Colonic content metabolites in DSS-induced colitis versus healthy male C57BL/6 mice

Colitis was induced in male C57BL/6 mice with dextran sulfate sodium (DSS) in drinking water, which erodes the colonic epithelium and is a standard model of ulcerative colitis. Colonic contents from colitic mice given vehicle were compared with those of healthy mice by positive-mode LC-MS. The contents hold both host-derived and bacterial metabolites, so changes can arise from the inflamed gut wall, the microbiota or altered diet and transit.

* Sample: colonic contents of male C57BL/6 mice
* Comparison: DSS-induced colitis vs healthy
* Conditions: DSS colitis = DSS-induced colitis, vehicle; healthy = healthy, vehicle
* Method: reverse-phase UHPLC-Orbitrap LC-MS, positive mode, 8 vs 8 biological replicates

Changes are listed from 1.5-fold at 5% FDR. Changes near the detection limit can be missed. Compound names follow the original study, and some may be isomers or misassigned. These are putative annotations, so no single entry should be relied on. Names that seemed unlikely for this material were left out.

Of 258 compounds compared, 13 were higher and 14 lower in “DSS colitis” than in “healthy”.

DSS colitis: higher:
* Arg-Ala	57×, 7/8 agree
* Genistein	26×, 8/8 agree
* Soyasaponin I	21×, 6/8 agree
* 1-Methylnicotinamide	20×, 7/8 agree
* Daidzein	16×, 8/8 agree
* Glutarylcarnitine	16×, 8/8 agree
* Trp-Leu	8.1×, 8/8 agree
* N6,N6,N6-Trimethyllysine	7.2×, 7/8 agree
* Riboflavin	6.9×, 8/8 agree
* His-Gln	6.7×, 8/8 agree
* Arg-Leu	4.8×, 7/8 agree
* Phytosphingosine	2.7×, 7/8 agree
* LPE 22:6	2.1×, 8/8 agree

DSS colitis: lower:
* Enterolactone	45×, 7/8 agree
* Indole-3-carboxylic acid	24×, 7/8 agree
* 5-Hydroxyindoleacetic acid	21×, 8/8 agree
* LPE 15:0	15×, 7/8 agree
* Urobilin	10×, 7/8 agree
* Lys-Phe	8.9×, 8/8 agree
* Arg-Tyr	7.9×, 7/8 agree
* CAR 4:0;OH	2.9×, 7/8 agree
* Lys-Leu	2.6×, 7/8 agree
* Glu-Tyr	2.3×, 7/8 agree
* LPE 17:0	2.1×, 8/8 agree
* Trp-His	2×, 8/8 agree
* gamma-Glu-Val	1.8×, 8/8 agree
* Thr-Glu	1.6×, 8/8 agree

Several bacterial products fall sharply in colitis, among them enterolactone, urobilin and indole-3-carboxylic acid, as does the serotonin breakdown product 5-hydroxyindoleacetic acid. Soy-derived genistein, daidzein and soyasaponin I rise, a pattern that fits less microbial conversion of dietary compounds. 1-Methylnicotinamide, a product of nicotinamide methylation, also rises; the inflamed colon bleeds and secretes mucus, which can add host material to the contents.